**Anionic central-carbon metabolites in mock-infected African green monkey VeroFM kidney cells**

VeroFM cells, a kidney epithelial line from the African green monkey that lacks interferon production and is highly susceptible to SARS-CoV-2, were exposed for 24 hours to heat-inactivated SARS-CoV-2 as a mock infection. Polar metabolites were extracted in cold acetonitrile, methanol and water, heated to inactivate any virus, and charged compounds such as organic acids, sugar phosphates and nucleotides were measured by anion-exchange chromatography with mass spectrometry against authentic standards.

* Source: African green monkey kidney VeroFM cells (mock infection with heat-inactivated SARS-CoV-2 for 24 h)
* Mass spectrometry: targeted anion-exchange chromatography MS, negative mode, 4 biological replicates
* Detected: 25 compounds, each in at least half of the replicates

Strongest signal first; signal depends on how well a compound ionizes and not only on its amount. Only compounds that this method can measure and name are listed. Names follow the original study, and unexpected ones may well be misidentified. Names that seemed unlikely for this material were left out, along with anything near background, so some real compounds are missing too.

* Lactic acid
* Malic acid
* ATP
* Fructose 1,6-bisphosphate
* UMP
* Pyruvic acid
* ADP
* AMP
* 3-Phosphoglyceric acid
* GTP
* Fumaric acid
* UDP
* Glycerol 3-phosphate
* Pantothenic acid
* Fructose 6-phosphate
* GDP
* Carbamoylaspartic acid
* Phosphoenolpyruvic acid
* UDP-N-acetylglucosamine
* CDP
* Glucose 6-phosphate
* CMP
* 6-Phosphogluconic acid
* UDP-N-acetylgalactosamine
* UDP-glucose

Lactic acid heads the list, far ahead of other compounds, which fits the glycolytic metabolism of cultured cells. Malic acid, ATP and fructose 1,6-bisphosphate follow, together with glycolytic intermediates, uridine and guanine nucleotides and UDP-sugars. Signal in this method depends on each compound's ionization, so intensities are best compared across samples and not between compounds.